== Small molecules in faeces of control Sprague-Dawley rats, positive-ion LC-MS ==

Faecal pellets from male Sprague-Dawley control rats were extracted in methanol-water and profiled by reverse-phase liquid chromatography-mass spectrometry in positive ion mode. The rats were controls in a TNBS colitis study: they received a vehicle enema and distilled water by gavage for 10 days.

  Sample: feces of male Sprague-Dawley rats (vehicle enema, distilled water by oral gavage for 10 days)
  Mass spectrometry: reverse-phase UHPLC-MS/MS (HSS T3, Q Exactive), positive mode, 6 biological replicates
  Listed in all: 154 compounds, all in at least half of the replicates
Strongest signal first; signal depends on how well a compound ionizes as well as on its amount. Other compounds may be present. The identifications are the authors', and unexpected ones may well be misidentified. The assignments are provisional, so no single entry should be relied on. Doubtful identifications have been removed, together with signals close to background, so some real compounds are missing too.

  Cholic acid
  Stercobilin
  Glutamic acid
  Isoleucine
  Ursodeoxycholic acid
  Hypoxanthine
  Proline
  N-Acetylneuraminic acid
  Picolinic acid
  Pantothenic acid
  7alpha-Hydroxy-12-oxo-5beta-cholan-24-oic acid
  LPC 17:0
  Choline
  Adenosine
  Creatine
  Adenine
  Carnitine
  Leu-Pro
  Hydroxyisovalerylcarnitine
  4-Pyridoxic acid
  Thymidine
  Glu-Val
  Pipecolic acid
  12,13-DiHOME
  Muramic acid
  N-Acetyllysine
  Ile-Glu
  i-Urobilin
  Tyr-Ile
  Uracil
  Guanosine
  Thiamine
  Histamine
  N-Acetylglutamic acid
  Val-Ile
  Sphingosine
  Glycerophosphocholine
  Pro-Val
  Glu-Ala
  Thymine
  N1-Acetylspermidine
  Guanine
  Urocanic acid
  Methionine sulfoxide
  Val-Leu
  Val-Glu
  Cytosine
  Ile-Thr
  Gly-Pro
  Riboflavin
  Thr-Pro
  ADMA
  Sphinganine
  Leu-Ala
  N6-Acetyllysine
  Ile-Ile
  Ile-Ala
  Tyr-Pro
  Thr-Val
  N-Acetylputrescine
  Glu-Glu
  Dimethylglycine
  7-Methylguanine
  LPC 18:0
  Arginine
  Thr-Ile
  Val-Lys
  Indole-3-acetic acid
  Histidine
  CAR 2:0
  LPE 15:0
  LPC 16:0
  Val-Pro
  Thr-Leu
  Pro-Thr
  5-Hydroxyindoleacetic acid
  LPE 16:0
  N-Acetylcadaverine
  Stachydrine
  Spermidine
  7,12-Dioxo-5beta-cholan-24-oic acid
  N-Acetylaspartic acid
  Asn-Leu
  Phe-Thr
  N6,N6,N6-Trimethyllysine
  Serine
  Ala-Leu
  Gly-Thr
  Indole-3-propionic acid
  Ala-Val
  Glucosamine
  Biotin
  Gln-Ile
  Taurine
  LPE 18:0
  Ornithine
  Ile-Gly
  Gly-Ile
  Leu-Leu
  Ser-Leu
  5-Acetamidovaleric acid
  gamma-Glu-Leu
  Gly-Val
  LPE 18:1
  Gly-Phe
  Asn-Ile
  Thr-Phe
  LPC 18:1
  Taurodeoxycholic acid
  Suberic acid
  Gly-Tyr
  gamma-Glu-Phe
  dAMP
  Gly-Trp
  Nicotinamide
  Ser-Tyr
  Ala-Tyr
  Leu-Gly
  Trp-Val
  Ala-Phe
  Val-Met
  Ile-Gln
  Ser-Phe
  12-Ketochenodeoxycholic acid
  Taurochenodeoxycholic acid
  Kynurenine
  Arachidonic acid
  gamma-Glu-Val
  Phytosphingosine
  Thr-Tyr
  N-Acetylmethionine
  Gly-Met
  Ile-Val
  CAR 18:0
  Glu-Leu
  Tyramine
  Tyr-Ser
  LPE 14:0
  N-Acetylphenylalanine
  Phe-Lys
  2-Hydroxyisocaproic acid
  LPE 18:2
  5-(3',4'-Dihydroxyphenyl)-gamma-valerolactone
  CAR 4:0
  Cadaverine
  SPB 16:0;O2
  gamma-Glu-Tyr
  LPC 14:0
  Ile-Asp
  Val-Trp
  LPE 16:1
  FA 22:6
  CAR 16:0
  LPC 16:1

Cholic acid and the haem breakdown product stercobilin lead the list, and urobilin, amino acids, nucleobases and many short peptides follow. This mix fits faeces, in which bile pigments are reduced by gut bacteria and dietary protein is partly digested. Bacterial cell-wall muramic acid and polyamine derivatives such as N1-acetylspermidine point to a microbial contribution.